Title: MG 14:1

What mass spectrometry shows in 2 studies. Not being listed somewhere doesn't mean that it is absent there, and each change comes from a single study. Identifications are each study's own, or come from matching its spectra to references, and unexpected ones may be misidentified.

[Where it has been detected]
- pancreas (Homo sapiens) | 1 study
- milk (Mus musculus) | 1 study

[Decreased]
- pancreatic tissue from patients with pancreatic ductal adenocarcinoma | PDAC tumor vs non-tumor pancreatic tissue | 7.8× (n=33)